== Phenolic compounds in destoned sweet cherry fruits (Prunus avium) of Tuscan and commercial varieties, 2018 harvest ==

Destoned sweet cherries (flesh and skin) were picked in 2018 from Tuscan heritage varieties in a germplasm collection, about 60 days after flowering. A shop-bought commercial Durone cherry was included for comparison. Freeze-dried fruit was extracted in aqueous methanol and profiled by reverse-phase liquid chromatography–tandem mass spectrometry. The compounds were preselected by the authors as differing among varieties and include proanthocyanidins (flavanol oligomers built from catechin-type units), flavanones and hydroxycinnamic acid esters.

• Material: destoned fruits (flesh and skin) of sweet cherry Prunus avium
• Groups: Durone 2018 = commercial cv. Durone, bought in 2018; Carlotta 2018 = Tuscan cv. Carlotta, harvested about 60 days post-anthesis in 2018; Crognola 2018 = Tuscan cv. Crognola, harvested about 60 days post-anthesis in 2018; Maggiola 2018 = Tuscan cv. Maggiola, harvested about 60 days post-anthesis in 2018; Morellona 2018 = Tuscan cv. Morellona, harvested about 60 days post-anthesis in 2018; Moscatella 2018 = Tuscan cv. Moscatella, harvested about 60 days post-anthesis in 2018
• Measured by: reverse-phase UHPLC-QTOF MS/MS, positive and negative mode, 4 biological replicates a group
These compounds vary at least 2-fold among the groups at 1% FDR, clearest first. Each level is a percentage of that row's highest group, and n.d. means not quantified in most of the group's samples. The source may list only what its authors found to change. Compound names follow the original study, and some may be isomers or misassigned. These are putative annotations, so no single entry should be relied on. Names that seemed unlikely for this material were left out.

B-type flavanol tetramer: Durone 2018 = 3, Carlotta 2018 = <1, Crognola 2018 = 56, Maggiola 2018 = <1, Morellona 2018 = 100, Moscatella 2018 = 2; B-type flavanol trimer: Durone 2018 = 8, Carlotta 2018 = <1, Crognola 2018 = 61, Maggiola 2018 = <1, Morellona 2018 = 100, Moscatella 2018 = 5; A-type flavanol tetramer: Durone 2018 = 3, Carlotta 2018 = <1, Crognola 2018 = 60, Maggiola 2018 = <1, Morellona 2018 = 100, Moscatella 2018 = 3; B-type flavanol dimer: Durone 2018 = 8, Carlotta 2018 = 1, Crognola 2018 = 61, Maggiola 2018 = 2, Morellona 2018 = 100, Moscatella 2018 = 7; A-type flavanol dimer: Durone 2018 = 20, Carlotta 2018 = 2, Crognola 2018 = 61, Maggiola 2018 = 4, Morellona 2018 = 100, Moscatella 2018 = 13; Epicatechin: Durone 2018 = 26, Carlotta 2018 = 3, Crognola 2018 = 68, Maggiola 2018 = 7, Morellona 2018 = 100, Moscatella 2018 = 20; Trihydroxyflavanone: Durone 2018 = 60, Carlotta 2018 = 5, Crognola 2018 = 93, Maggiola 2018 = 17, Morellona 2018 = 100, Moscatella 2018 = 21; Epiafzelechin-epicatechin: Durone 2018 = 18, Carlotta 2018 = 6, Crognola 2018 = 61, Maggiola 2018 = 14, Morellona 2018 = 100, Moscatella 2018 = 21.
Catechin: Durone 2018 = 50, Carlotta 2018 = 6, Crognola 2018 = 77, Maggiola 2018 = 24, Morellona 2018 = 100, Moscatella 2018 = 37; Flavanol hexoside: Durone 2018 = 14, Carlotta 2018 = 8, Crognola 2018 = 47, Maggiola 2018 = 12, Morellona 2018 = 100, Moscatella 2018 = 24; Coumaroylquinic acid: Durone 2018 = 96, Carlotta 2018 = 8, Crognola 2018 = 72, Maggiola 2018 = 100, Morellona 2018 = 86, Moscatella 2018 = 90; Dihydroxyflavanone hexoside: Durone 2018 = 12, Carlotta 2018 = 5, Crognola 2018 = 55, Maggiola 2018 = 17, Morellona 2018 = 100, Moscatella 2018 = 16; Chlorogenic acid: Durone 2018 = 61, Carlotta 2018 = 38, Crognola 2018 = 76, Maggiola 2018 = 63, Morellona 2018 = 100, Moscatella 2018 = 51.

Morellona has the highest level of nearly every flavanol and flavanone listed. Crognola comes second, at roughly half to nine tenths of Morellona, while Carlotta and Maggiola hold only a few percent of the oligomers. Coumaroylquinic acid breaks the pattern: it peaks in Maggiola and stays close to that level in Durone, Moscatella and Morellona, but is low in Carlotta.